Thr-Trp

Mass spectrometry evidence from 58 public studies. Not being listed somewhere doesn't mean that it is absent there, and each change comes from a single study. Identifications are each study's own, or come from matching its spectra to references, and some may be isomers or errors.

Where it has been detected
  feces (Mus musculus) | 14 studies
  feces (Homo sapiens) | 5 studies
  cecal contents (Mus musculus) | 3 studies
  colon contents (Mus musculus) | 3 studies
  intestinal contents (Acrossocheilus fasciatus) | 1 study
  cultured cells (Alexandrium pacificum) | 1 study
  fruiting body (Auricularia heimuer) | 1 study
  leaf (Avena sativa) | 1 study
  cultured cells (Bacillus siamensis) | 1 study
  midgut (Bombyx mori) | 1 study
  jejunum (Bos grunniens) | 1 study
  jejunum (Bos grunniens with Escherichia coli) | 1 study
  jejunum (Bos grunniens with Escherichia coli with Pediococcus pentosaceus) | 1 study
  feces (Bos taurus) | 1 study
  seed (Capsicum annuum) | 1 study
  placenta (Capsicum annuum) | 1 study
  calyx (Capsicum annuum) | 1 study
  fruit stalk (Capsicum annuum) | 1 study
  antler tip mesenchyme (Cervus nippon) | 1 study
  seed (Chenopodium album) | 1 study
  seed (Chenopodium formosanum) | 1 study
  seed (Chenopodium quinoa) | 1 study
  intestine (Eleutheronema tetradactylum) | 1 study
  cecal contents (Gallus gallus) | 1 study
  jejunal contents (Gallus gallus) | 1 study
  leaf (Ginkgo biloba) | 1 study
  vagina (Homo sapiens) | 1 study
  diabetic foot ulcer (Homo sapiens with Staphylococcus aureus) | 1 study
  AGS cells (Homo sapiens) | 1 study
  intestine (Mus musculus) | 1 study
  liver (Mus musculus) | 1 study
  root (Nicotiana tabacum) | 1 study
  feces (Ovis aries) | 1 study
  flower (Piper sarmentosum) | 1 study
  fruit (Piper sarmentosum) | 1 study
  cecal contents (Rattus norvegicus) | 1 study
  feces (Rattus norvegicus) | 1 study
  feces (Rhinolophus ferrumequinum) | 1 study
  intestine (Seriola dumerili) | 1 study
  intestinal contents (Siniperca chuatsi) | 1 study
  fermented vegetable (microbial community with Brassica napus with Allium chrysanthum) | 1 study

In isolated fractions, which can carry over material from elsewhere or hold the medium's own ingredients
  cultured cells, culture medium (Akkermansia muciniphila) | 1 study
  cell suspension culture, soluble fraction (Arabidopsis thaliana) | 1 study
  cultured cells, culture medium (Bacillus sp. HC-1) | 1 study
  cultured cells, culture medium (Gordonia sp. HAEJ-1) | 1 study
  leaf surface, surface exudates (Lactuca sativa with Escherichia coli) | 1 study
  cultured cells, culture medium (Leucobacter sp. HA-1 with Bacillus sp. HC-1) | 1 study
  cultured cells, culture medium (Leucobacter sp. HA-1 with Gordonia sp. HAEJ-1) | 1 study

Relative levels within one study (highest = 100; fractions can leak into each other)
  Capsicum annuum: calyx 100, placenta 17, fruit stalk 17, pericarp 9, down to seed 8

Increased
  caecal contents of juvenile BALB/c mice; LPS+OVA airway inflammation vs PBS control, females: 3.7× (n=5)
  Huang Suan fermented vegetable made from young rapeseed pods and Allium chrysanthum; fermentation day 15 vs day 0: 1.5× (n=3)
  Huang Suan fermented vegetable made from young rapeseed pods and Allium chrysanthum; fermentation day 20 vs day 0: 1.5× (n=3)

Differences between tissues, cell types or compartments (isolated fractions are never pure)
  Capsicum annuum; calyx vs pericarp: 10× higher (n=3)
  Capsicum annuum; stipe vs calyx: 4.6× lower (n=3)
  Capsicum annuum; placenta vs pericarp: 2.1× higher (n=3)